Metabolites in adult human urine by reverse-phase LC-MS, positive ion mode

Urine from healthy adults was centrifuged, diluted in water and analysed by ultra-high-performance reverse-phase liquid chromatography coupled to an Orbitrap mass spectrometer in positive electrospray mode. Metabolites were identified either by matching retention time and spectra to authentic reference compounds or putatively from tandem mass spectra. Urine carries the end products of host metabolism together with compounds derived from diet, gut microbes and drugs.

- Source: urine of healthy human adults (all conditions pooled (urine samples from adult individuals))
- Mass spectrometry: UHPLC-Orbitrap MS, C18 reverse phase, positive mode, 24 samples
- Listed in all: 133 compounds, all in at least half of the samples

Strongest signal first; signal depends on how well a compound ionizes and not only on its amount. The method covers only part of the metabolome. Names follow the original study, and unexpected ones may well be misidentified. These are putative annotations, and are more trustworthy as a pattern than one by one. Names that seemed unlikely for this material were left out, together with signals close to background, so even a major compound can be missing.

1. Creatinine
2. Phenylacetylglutamine
3. Urea
4. Hippuric acid
5. Stachydrine
6. Phenylalanine
7. Tryptophan (tentative)
8. Trimethylamine N-oxide
9. CAR 9:0
10. CAR 8:1
11. CAR 4:0
12. Nicotinuric acid (tentative)
13. CAR 9:1
14. alpha-Hydroxyhippuric acid
15. CAR 10:2
16. Isovalerylcarnitine
17. Kynurenic acid
18. CAR 10:1
19. Pyridylacetylglycine
20. Trigonelline
21. Paraxanthine or Theophylline
22. 4-Hydroxyhippuric acid
23. 1-Methylxanthine
24. Cinnamoylglycine
25. CAR 7:1
26. N2,N2-Dimethylguanosine
27. 1,7-Dimethyluric acid
28. Indoleacetyl glutamine
29. CAR 5:1
30. Pyroglutamic acid
31. Pantothenic acid
32. Theobromine
33. Choline
34. CAR 8:0
35. 4-Acetamidobutanoic acid
36. Tiglylglycine or 3-Methylcrotonylglycine
37. Isovalerylglycine
38. CAR 11:1
39. 1-Methyluric acid
40. 3,4,5,6-Tetrahydrohippuric acid
41. Glu-Val
42. gamma-Glu-Leu or gamma-Glu-Ile
43. Porphobilinogen
44. Asp-Leu or Asp-Ile
45. CAR 6:0;O2
46. CAR 8:0;OH
47. Valine or Betaine
48. Methylimidazoleacetic acid
49. Methylinosine
50. Caffeine
51. Phe-Ser or Ser-Phe
52. 1,3-Dimethyluric acid
53. Threonine
54. Xanthurenic acid
55. CAR 2:0 [found in 23 of 24]
56. 2-Methylguanosine
57. Salicyluric acid
58. N-Acetylleucine
59. N4-Acetylcytidine
60. 5-Hydroxyindoleacetic acid
61. 4-Aminophenol [found in 22 of 24]
62. Hypoxanthine
63. Isobutyrylglycine
64. Methylhistidine (tentative)
65. Carnitine
66. Creatine
67. N1-Acetylspermidine
68. Methylhippuric acid (tentative)
69. 3-Hydroxyhippuric acid
70. 4-Methylhippuric acid
71. Hexanoylglycine
72. Histidine
73. Hydroxyanthranilic acid (tentative) [found in 23 of 24]
74. N-Acetylcarnosine
75. Kynurenine (tentative)
76. 4-Pyridoxic acid (tentative)
77. CAR 10:0
78. CAR 6:0
79. Uric acid
80. 3-Hydroxyisovaleric acid [found in 23 of 24]
81. 1-Methylnicotinamide or 2-Methylnicotinamide
82. Succinyladenosine
83. N-Acetylphenylalanine
84. (2-Methoxyethoxy)propanoic acid [found in 23 of 24]
85. Imidazolelactic acid
86. Xanthosine
87. Proline
88. Tryptamine
89. CAR 6:0;DC
90. Cytosine [found in 20 of 24]
91. Aminobutyric acid (tentative) [found in 23 of 24]
92. Mevalonic acid (tentative) [found in 22 of 24]
93. Gly-Pro
94. Lysine
95. CAR 3:0
96. Dihydrouracil
97. Indole-3-carboxylic acid glucuronide
98. Hydroxytryptophan (tentative) [found in 22 of 24]
99. Methylhistamine (tentative)
100. N-Acetyl-2-aminoadipic acid
101. 5-Methylcytosine
102. Serotonin
103. Nicotinamide
104. Riboflavin [found in 20 of 24]
105. Hydroxyproline [found in 21 of 24]
106. Hydroxysuberic acid (tentative) [found in 23 of 24]
107. 7,8-Dihydroneopterin (tentative)
108. Isoferulic acid [found in 20 of 24]
109. N-Acetylalanine [found in 22 of 24]
110. 2-Hydroxybenzyl alcohol
111. Xanthine
112. Testosterone glucuronide [found in 23 of 24]
113. 2-Hydroxy-2-methylbutyric acid [found in 22 of 24]
114. Methyladenine (tentative) [found in 22 of 24]
115. 2-Aminoadipic acid [found in 17 of 24]
116. Citric acid [found in 21 of 24]
117. Pimelic acid or 3-Methyladipic acid
118. Pyridoxal (tentative) [found in 19 of 24]
119. Hexose [found in 23 of 24]
120. Sebacic acid
121. Acetaminophen [found in 21 of 24]
122. Androsterone glucuronide [found in 22 of 24]
123. Methylglutaric acid [found in 22 of 24]
124. Gluconic acid
125. Taurine [found in 16 of 24]
126. Glycocholic acid [found in 20 of 24]
127. Uracil [found in 14 of 24]
128. Deoxyhexose [found in 16 of 24]
129. Biopterin (tentative) [found in 17 of 24]
130. Nicotinic acid [found in 16 of 24]
131. cAMP [found in 14 of 24]
132. Histamine [found in 21 of 24]
133. Guanine [found in 12 of 24]

Creatinine, phenylacetylglutamine, hippuric acid and trimethylamine N-oxide lead the list, alongside many short- and medium-chain acylcarnitines and glycine conjugates such as isovalerylglycine and cinnamoylglycine. Several entries come from diet rather than host metabolism: caffeine and its breakdown products (paraxanthine, methylxanthines, methyluric acids), stachydrine and trigonelline from plant foods, and the drug acetaminophen. Ranks reflect how well each compound ionizes in positive mode as much as how much is present.